Title: Metabolite changes in Mesotaenium endlicherianum cells after 1 hour of UV-B

The zygnematophyte alga Mesotaenium endlicherianum, a close relative of land plants, was grown on solid medium and exposed to UV-B peaking at 311 nm alongside visible light. Cells sampled after one hour were compared with cells kept under visible light alone for the same time. Whole-cell extracts in aqueous methanol were profiled by untargeted positive-mode LC-MS.

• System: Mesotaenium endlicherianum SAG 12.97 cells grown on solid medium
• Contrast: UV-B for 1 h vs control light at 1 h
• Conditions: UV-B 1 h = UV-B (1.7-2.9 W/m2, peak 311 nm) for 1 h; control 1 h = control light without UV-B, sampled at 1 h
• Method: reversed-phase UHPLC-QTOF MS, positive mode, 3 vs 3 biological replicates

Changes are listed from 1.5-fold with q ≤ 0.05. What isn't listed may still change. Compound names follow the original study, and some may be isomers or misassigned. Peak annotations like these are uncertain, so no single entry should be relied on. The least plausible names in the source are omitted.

Of 27 compounds tested, 10 were higher and none lower in “UV-B 1 h” than in “control 1 h”.

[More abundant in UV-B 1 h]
Compound	Fold	Consistent replicates
Leucine	6.5-fold	3/3
Tryptophan	3.8-fold	3/3
Valine	3.8-fold	3/3
UDP	3.3-fold	3/3
5'-Methylthioadenosine	2.7-fold	3/3
Phenylalanine	2.6-fold	3/3
Guanosine	2.4-fold	3/3
Proline	2.1-fold	3/3
Threonine	1.7-fold	3/3
Methionine	1.5-fold	3/3

Several free amino acids are higher after an hour of UV-B. These include the branched-chain leucine and valine, the aromatic tryptophan and phenylalanine, and proline, threonine and methionine. Nucleotide-related compounds such as UDP, guanosine and 5'-methylthioadenosine also rise. Annotations are putative, based on accurate mass and fragmentation, and UV-treated plates received somewhat less visible light than the controls.